== Lipid changes in Scd1-knockout versus wild-type mouse C2C12 cells after brown adipocyte-like differentiation ==

SCD1 converts saturated fatty acyl-CoAs, mainly stearoyl- and palmitoyl-CoA, into the monounsaturated oleoyl- and palmitoleoyl-CoA. Scd1-knockout and wild-type C2C12 mouse cells were both induced for 96 h toward a brown adipocyte-like state without added fatty acid. Their lipids were compared by C30 reverse-phase LC-MS/MS.

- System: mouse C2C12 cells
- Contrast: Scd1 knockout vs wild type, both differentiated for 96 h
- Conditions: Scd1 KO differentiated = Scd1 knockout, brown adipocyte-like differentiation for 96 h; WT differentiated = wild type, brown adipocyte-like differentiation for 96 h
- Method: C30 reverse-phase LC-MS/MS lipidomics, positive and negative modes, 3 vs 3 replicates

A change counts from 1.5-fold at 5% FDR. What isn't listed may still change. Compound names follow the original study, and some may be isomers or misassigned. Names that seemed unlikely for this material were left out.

Of 203 compounds compared, 17 were higher and 19 lower in “Scd1 KO differentiated” than in “WT differentiated”.

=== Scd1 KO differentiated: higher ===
PE O-38:5: 2.9×; PE O-38:4: 2.5×; PE O-40:5: 2.2×; LPS 18:0: 2.1×; PS 38:5: 2.1×; PC 38:4: 2.1×; TG 54:5: 2×; LPC 20:4: 1.8×; PC O-36:4: 1.7×; PC O-38:5: 1.7×.
PS 40:6: 1.7×; PC 40:6: 1.6×; PC 38:5: 1.6×; TG 56:5: 1.6×; PS 38:4: 1.5×; HexCer 34:1;O2: 1.5×; TG 56:8: 1.5×.

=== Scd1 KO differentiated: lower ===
PI 36:1: 12×; PI 36:2: 3.9×; PE P-34:2: 3.7×; PE P-40:6: 2.3×; SM 32:1;O2: 2.2×; PC 34:2: 2×; PE O-36:3: 2×; PE P-38:5: 1.9×; PE O-34:2: 1.8×.
PG 32:1: 1.8×; SM 38:2;O2: 1.8×; PI 38:6: 1.7×; DG 38:2: 1.7×; CL 68:5: 1.7×; PE 34:1: 1.6×; TG 56:3: 1.6×; PE O-36:2: 1.6×; SM 41:1;O2: 1.5×.
PE 34:2: 1.5×.

The largest drop is in PI 36:1, and PI 36:2 also falls sharply; species likely to carry monounsaturated chains such as PE 34:1 and PC 34:2 also fall. Ether-linked and diacyl phospholipids with highly unsaturated chains (PE O-38:5, PE O-38:4, PC 38:4, PS 38:5) rise, a pattern often seen when desaturase activity is lost. Part of this pattern also separates undifferentiated from differentiated wild-type cells, so weaker differentiation of the knockout line may contribute.